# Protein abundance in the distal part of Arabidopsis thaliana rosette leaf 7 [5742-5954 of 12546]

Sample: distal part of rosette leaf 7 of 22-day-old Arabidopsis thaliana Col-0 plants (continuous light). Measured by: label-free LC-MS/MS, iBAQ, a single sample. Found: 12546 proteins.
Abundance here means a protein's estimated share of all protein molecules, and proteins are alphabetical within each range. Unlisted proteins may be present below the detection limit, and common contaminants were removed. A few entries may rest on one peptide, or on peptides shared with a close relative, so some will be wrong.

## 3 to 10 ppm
symbol	protein id	description
AHL13	Q940I0	AT-hook motif nuclear-localized protein 13
AMSH3	Q5PNU3	AMSH-like ubiquitin thioesterase 3
APUM2	Q9ZW06	Pumilio homolog 2
ARAC4	Q38919	Rac-like GTP-binding protein ARAC4
ARC3	Q6F6B5	Protein ACCUMULATION AND REPLICATION OF CHLOROPLASTS 3, chloroplastic
ARID3	Q940Y3	AT-rich interactive domain-containing protein 3
ASG2	Q94BQ3	Protein ALTERED SEED GERMINATION 2
ASK1	P43288	Shaggy-related protein kinase alpha
ASK8	Q96287	Shaggy-related protein kinase theta
At1g03280	AT1G03280	TFIIE-alpha 1
At1g06440	AT1G06440	(thale cress) hypothetical protein
At1g07650	C0LGE0	Probable LRR receptor-like serine/threonine-protein kinase At1g07650
At1g07830	AT1G07830	Large ribosomal subunit protein uL29m
At1g15540	AT1G15540	2-oxoglutarate-dependent dioxygenase-like protein
At1g16700	Q9FX83	NADH dehydrogenase [ubiquinone] iron-sulfur protein 8-B, mitochondrial
At1g19240	AT1G19240	T29M8.11
At1g20770	AT1G20770	Vacuolar ATPase assembly protein VMA22
At1g22200	AT1G22200	Endoplasmic reticulum vesicle transporter protein
At1g25375	AT1G25375	Metallo-hydrolase/oxidoreductase superfamily protein
At1g27100	AT1G27100	(thale cress) hypothetical protein
At1g30440	Q9S9Q9	BTB/POZ domain-containing protein At1g30440
At1g30570	Q9SA72	Probable receptor-like protein kinase At1g30570
At1g47820	AT1G47820	(thale cress) hypothetical protein
At1g52320	AT1G52320	Kinesin-like protein
At1g53400	AT1G53400	AT1G53400 protein
At1g60080	AT1G60080	Ribosomal RNA-processing protein 43
At1g62850	AT1G62850	Class I peptide chain release factor
At1g65560	AT1G65560	Zinc-binding dehydrogenase family protein
At1g67360	Q9FYF7	REF/SRPP-like protein At1g67360
At1g69980	AT1G69980	At1g69980
At1g70100	AT1G70100	Neurofilament heavy protein
At1g70190	AT1G70190	F20P5.9 protein
At1g73390	AT1G73390	At1g73390
At1g76050	Q3ECD0	RNA pseudouridine synthase 2, chloroplastic
At1g77840	Q9S825	Probable eukaryotic translation initiation factor 5-2
At1g77930	AT1G77930	J domain-containing protein
At1g78800	AT1G78800	Alpha-1,3/1,6-mannosyltransferase ALG2
At2g02160	Q9ZUM0	Zinc finger CCCH domain-containing protein 17
At2g17033	Q8GWA9	Pentatricopeptide repeat-containing protein At2g17033
At2g20960	AT2G20960	PEARLI 4 protein
At2g23370	AT2G23370	Cyclin delta-3
At2g28450	Q8L7S3	Zinc finger CCCH domain-containing protein 24
At2g30105	P0C895	LRR repeats and ubiquitin-like domain-containing protein At2g30105
At2g30700	AT2G30700	GPI-anchored protein
At2g32650	AT2G32650	At2g32650
At2g33585	AT2G33585	Subtilisin-like protease
At2g37160	AT2G37160	Uncharacterized protein At2g37160
At2g38580	AT2G38580	Mitochondrial ATP synthase D chain-related protein
At2g39630	AT2G39630	Nucleotide-diphospho-sugar transferases superfamily protein
At2g39750	O22285	Probable methyltransferase PMT11
At2g46900	AT2G46900	AT2G46900 protein
At3g01560	AT3G01560	Proline-rich receptor-like kinase, putative (DUF1421)
At3g04210	AT3G04210	Disease resistance like protein
At3g04470	AT3G04470	Uncharacterized protein At3g04470
At3g06150	AT3G06150	(thale cress) hypothetical protein
At3g07690	Q9S785	Glycerol-3-phosphate dehydrogenase [NAD(+)] At3g07690, cytosolic
AT3G10630	AT3G10630	Glycosyltransferase
At3g12760	AT3G12760	Defective in cullin neddylation protein
At3g15351	AT3G15351	Uncharacterized protein
At3g15710	AT3G15710	signal peptidase I
At3g17380	AT3G17380	TRAF-like family protein
At3g20920	AT3G20920	Translocation protein SEC62
At3g22220	AT3G22220	HAT transposon superfamily
At3g22980	AT3G22980	Elongation factor-like 1
At3g23900	AT3G23900	RNA recognition motif (RRM)-containing protein
At3g24180	AT3G24180	Non-lysosomal glucosylceramidase
At3g25470	AT3G25470	RNA-binding S4 domain-containing protein
At3g27930	AT3G27930	Beta-galactosidase
At3g42630	Q9M2A1	Pentatricopeptide repeat-containing protein At3g42630
AT3G49990	AT3G49990	
At3g52570	AT3G52570	AT3g52570/F22O6_50
At3g53950	AT3G53950	Aldehyde oxidase GLOX
AT3G58110	AT3G58110	
At3g59630	AT3G59630	2-(3-amino-3-carboxypropyl)histidine synthase subunit 2
At3g60415	AT3G60415	Phosphoglycerate mutase family protein
At3g62240	AT3G62240	Putative zinc-finger protein
At3g62330	AT3G62330	Zinc knuckle (CCHC-type) family protein
At4g01210	AT4G01210	Uncharacterized protein AT4g01210
At4g01935	AT4G01935	Insulin-induced protein
At4g07950	AT4G07950	DNA-directed RNA polymerase subunit
At4g15620	O23413	CASP-like protein 1E2
At4g22530	AT4G22530	S-adenosyl-L-methionine-dependent methyltransferases superfamily protein
At4g22758	Q56XJ7	Uncharacterized protein At4g22758
At4g26790	Q8VY93	GDSL esterase/lipase At4g26790
At4g27020	AT4G27020	AT4g27020/F10M23_360
At4g30900	AT4G30900	Endonuclease/exonuclease/phosphatase domain-containing protein
At4g34290	AT4G34290	(thale cress) hypothetical protein
At4g36680	Q9M065	Small ribosomal subunit protein mL103 (rPPR7)
At4g37310	AT4G37310	Cytochrome P450 like protein
At4g39510	AT4G39510	(thale cress) hypothetical protein
At5g01210	AT5G01210	AT5g01210/F7J8_190
At5g06220	AT5G06220	Uncharacterized protein At5g06220
At5g07360	AT5G07360	Amidase family protein
At5g20200	AT5G20200	Nucleoporin-like protein
At5g20970	AT5G20970	HSP20-like chaperones superfamily protein
At5g48970	Q9FI73	Mitochondrial thiamine diphosphate carrier 2
AT5G50050	AT5G50050	
At5g50380	AT5G50380	Exocyst subunit Exo70 family protein
At5g52220	AT5G52220	Chromosome transmission fidelity-like protein
At5g56850	AT5G56850	Uncharacterized protein
At5g57345	AT5G57345	Uncharacterized protein At5g57345
At5g62650	AT5G62650	Tic22-like family protein
At5g64090	AT5G64090	Hyccin
ATRPAC42	AT1G60850	
BAM6	Q8L762	Beta-amylase 6
BGAL15	Q9C6W4	Beta-galactosidase 15
BZIP30	Q9SIG8	bZIP transcription factor 30
CAF1-7	Q9SKZ2	Probable CCR4-associated factor 1 homolog 7
CALS2	Q9SL03	Callose synthase 2
CBSCBSPB1	Q9FMV3	CBS domain-containing protein CBSCBSPB1
CDS2	O49639	Phosphatidate cytidylyltransferase 2
CER26L	Q9LIS1	Protein ECERIFERUM 26-like
CHX1	Q9SA37	Cation/H(+) antiporter 1
CKX4	Q9FUJ2	Cytokinin dehydrogenase 4
COBL9	Q9FJ13	COBRA-like protein 9
COPT1	Q39065	Copper transporter 1
CPK28	Q9FKW4	Calcium-dependent protein kinase 28
CSLG3	Q0WVN5	Cellulose synthase-like protein G3
DCP2	Q8GW31	mRNA-decapping enzyme subunit 2
DHFS	F4JYE9	Dihydrofolate synthetase
DHS	Q9FI94	Deoxyhypusine synthase
DIR14	Q9T019	Dirigent protein 14
DTX44	Q84K71	Protein DETOXIFICATION 44, chloroplastic
ECA3	Q9SY55	Calcium-transporting ATPase 3, endoplasmic reticulum-type
EIN2	Q9S814	Ethylene-insensitive protein 2
ELC	Q9LHG8	Protein ELC
EML	Q9M9H3	Embryogenesis-like protein
EML3	F4K2F0	Protein EMSY-LIKE 3
EP3	Q9M2U5	Endochitinase EP3
EX2	Q94AT5	Protein EXECUTER 2, chloroplastic
EXPB3	Q9M0I2	Expansin-B3
FTCD-L	Q9SKT4	Formiminotransferase cyclodeaminase-like protein
GLO5	O49506	Glycolate oxidase 3
GPT	AT2G41490	
GSTT3	Q9FHE1	Glutathione S-transferase T3
GUX3	Q8W4A7	Putative UDP-glucuronate:xylan alpha-glucuronosyltransferase 3
HDA6	Q9FML2	Histone deacetylase 6
HISN5B	O23346	Imidazoleglycerol-phosphate dehydratase 2, chloroplastic
IAA16	O24407	Auxin-responsive protein IAA16
IRX10	Q9FZJ1	Probable beta-1,4-xylosyltransferase IRX10
KEG	Q9FY48	E3 ubiquitin-protein ligase KEG
KINB1	Q84VQ1	SNF1-related protein kinase regulatory subunit beta-1
KINUA	Q9FZ06	Kinesin-like protein KIN-UA
KMS1	Q5XF36	Vacuole membrane protein KMS1
KTI3	Q9FX28	Kunitz trypsin inhibitor 3
LECRK44	O81291	L-type lectin-domain containing receptor kinase IV.4
LPEAT2	Q8S8S2	Lysophospholipid acyltransferase LPEAT2
LTP7	Q9ZUK6	Non-specific lipid-transfer protein 7
MAG2	Q9STU3	RINT1-like protein MAG2
MED18	Q9SJZ6	Mediator of RNA polymerase II transcription subunit 18
MHK	P43294	Serine/threonine-protein kinase MHK
MKK4	O80397	Mitogen-activated protein kinase kinase 4
MOS14	Q8GUL2	Transportin MOS14
MPK12	Q8GYQ5	Mitogen-activated protein kinase 12
MTB	Q94AI4	N6-adenosine-methyltransferase non-catalytic subunit MTB
MUB4	Q9LSD8	Membrane-anchored ubiquitin-fold protein 4
MUR3	Q7XJ98	Xyloglucan galactosyltransferase MUR3
NDF5	Q9C503	Protein NDH-DEPENDENT CYCLIC ELECTRON FLOW 5
NFD2	Q9FYL8	Protein NUCLEAR FUSION DEFECTIVE 2
NOI4	O22633	Protein NOI4
NPF5.1	Q8VZR7	Protein NRT1/ PTR FAMILY 5.1
NPQ6	AT5G43050	
NRPB7	P38421	DNA-directed RNA polymerase II subunit 7
NUDT16	Q9LHK1	Nudix hydrolase 16, mitochondrial
PAD2	O24616	Proteasome subunit alpha type-7-B
PANK1	O80765	Pantothenate kinase 1
PAP17	Q9SCX8	Purple acid phosphatase 17
PCMP-H38	Q9FI80	Pentatricopeptide repeat-containing protein At5g48910
PER63	Q9FL16	Peroxidase 63
PERK15	Q9C821	Proline-rich receptor-like protein kinase PERK15
PES2	Q9LW26	Phytyl ester synthase 2, chloroplastic
PGL2	Q8LG70	Probable 6-phosphogluconolactonase 2
PGM	Q8GY96	Phosphoglycerate mutase-like protein
PIN4	Q8RWZ6	Auxin efflux carrier component 4
PUX1	Q9LK22	Plant UBX domain-containing protein 1
QSOX1	Q8W4J3	Sulfhydryl oxidase 1
RAPTOR1	Q93YQ1	Regulatory-associated protein of TOR 1
RBL15	Q8LB17	Rhomboid-like protein 15
RBL2	Q9CAN1	RHOMBOID-like protein 2
RBM25	Q8VY15	RNA-binding motif protein 25
RD22	Q08298	BURP domain protein RD22
RER6	Q8RWG3	Protein RETICULATA-RELATED 6, chloroplastic
RH42	Q8H0U8	DEAD-box ATP-dependent RNA helicase 42
RPL3B	Q9LRN8	Large ribosomal subunit protein uL3m
RPN8B	Q9C774	26S proteasome non-ATPase regulatory subunit 7 homolog B
RPP5	F4JNB7	Disease resistance protein RPP5
RPS7	P92557	Small ribosomal subunit protein uS7m
RRP46	Q9LX74	Exosome complex exonuclease RRP46 homolog
S-RBP11	Q9FFZ6	Small RNA-binding protein 11, chloroplastic
SBT2.1	Q9SA75	Subtilisin-like protease SBT2.1
SCPL45	Q93Y09	Serine carboxypeptidase-like 45
SEU	Q8W234	Transcriptional corepressor SEUSS
SGR6	F4IP13	Protein SHOOT GRAVITROPISM 6
SINE1	Q5XVI1	Protein SINE1
sks10	AT4G28090	
SNX2B	B9DFS6	Sorting nexin 2B
SRM1	Q9FNN6	Transcription factor SRM1
TCP7	Q9FMX2	Transcription factor TCP7
TENA_E	Q9ASY9	Bifunctional TENA-E protein
TFCC	Q9SMR2	Tubulin-folding cofactor C
TFCD	Q8L5R3	Tubulin-folding cofactor D
TMN6	Q9C720	Transmembrane 9 superfamily member 6
TOL6	O80910	TOM1-like protein 6
UGT73B1	Q8VZE9	UDP-glycosyltransferase 73B1
UGT76C1	Q9FI99	UDP-glycosyltransferase 76C1
UKL1	Q9FKS0	Uridine/cytidine kinase UKL1, chloroplastic
UPF2	F4IUX6	Regulator of nonsense transcripts UPF2
UTR6	Q9C5H6	CMP-sialic acid transporter 3
WDR12	Q9LF27	Ribosome biogenesis protein WDR12 homolog
WIT2	A8MQR0	WPP domain-interacting tail-anchored protein 2
XCP1	O65493	Cysteine protease XCP1
XRN4	Q9FQ04	5'-3' exoribonuclease 4
XTH19	Q9M0D1	Xyloglucan endotransglucosylase/hydrolase protein 19